== Cer 18:2;O2/22:0 ==

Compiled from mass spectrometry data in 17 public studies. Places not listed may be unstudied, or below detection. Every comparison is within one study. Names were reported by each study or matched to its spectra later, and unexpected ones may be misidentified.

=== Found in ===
- blood plasma (Homo sapiens) — 4 studies
- blood serum (Mus musculus) — 2 studies
- heart (Mus musculus) — 2 studies
- liver (Mus musculus) — 2 studies
- Ramos cells (Homo sapiens) — 1 study
- feces (Homo sapiens) — 1 study
- blood serum (Homo sapiens) — 1 study
- skin (Mus musculus) — 1 study
- milk (Mus musculus) — 1 study
- epididymal white adipose tissue (Mus musculus) — 1 study
- skeletal muscle (Mus musculus) — 1 study
- visceral white adipose tissue (Mus musculus) — 1 study
- embryonic stem cells (Mus musculus) — 1 study
- bone marrow-derived megakaryocytes (Mus musculus) — 1 study
- heart (Sus scrofa) — 1 study

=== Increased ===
- day 3 vs day 1 of megakaryocyte differentiation, in megakaryocytes differentiated in culture with thrombopoietin from bone marrow cells of adult C57BL/6J mice: 2.4x (n=3)
- day 7 vs day 1 of megakaryocyte differentiation, in megakaryocytes differentiated in culture with thrombopoietin from bone marrow cells of adult C57BL/6J mice: 2.4x (n=3)
- high-fat diet vs standard diet, NQO1 transgenic, in liver of adult male C57BL/6J mice: 1.7x (n=5)
- high-fat diet vs standard diet, NQO1 transgenic, in skeletal muscle of adult male C57BL/6J mice: 2.4x (n=5)